CAR 8:1

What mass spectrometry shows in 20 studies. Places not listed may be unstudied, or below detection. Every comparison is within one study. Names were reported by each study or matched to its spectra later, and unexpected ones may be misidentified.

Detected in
* blood plasma (Homo sapiens) [6 studies]
* urine (Homo sapiens) [4 studies]
* feces (Homo sapiens) [2 studies]
* blood serum (Homo sapiens) [2 studies]
* blood plasma (Mus musculus) [2 studies]
* blood (Homo sapiens) [1 study]
* skeletal muscle (Homo sapiens) [1 study]
* heart ventricle (Mus musculus) [1 study]
* heart left ventricle (Mus musculus) [1 study]
* liver (Rattus norvegicus) [1 study]

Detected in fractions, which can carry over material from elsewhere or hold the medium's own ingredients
* HCE-T cells, culture medium (Homo sapiens) [1 study]

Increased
* end-stage renal disease vs healthy — blood serum of adults — 11x (n=68)
* high-fat diet vs chow, wild type at 2 months — heart ventricle tissue of mice — 20x (n=10)
* high-fat diet vs chow, wild type at 4 months — heart ventricle tissue of mice — 62x (n=10)
* high-fat diet vs chow, wild type at 10 months — heart ventricle tissue of mice — 27x (n=6)
* high-fat diet vs chow, ob/ob at 2 months — heart ventricle tissue of mice — 22x (n=10); this study has 2 more such comparisons

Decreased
* 12 months vs 6 months, vaginally delivered non-allergic infants — feces of human infants at risk of allergy — 1.9x (n=39)
* ob/ob vs wild type, both on high-fat diet at 4 months — heart ventricle tissue of mice — 1.7x (n=10)